== N-Methylarginine ==

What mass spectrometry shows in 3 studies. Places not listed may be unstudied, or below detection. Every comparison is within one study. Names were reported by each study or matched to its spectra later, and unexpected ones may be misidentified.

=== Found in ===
• blood serum (Homo sapiens)	1 study
• blood plasma (Mus musculus)	1 study
• feces (Mus musculus)	1 study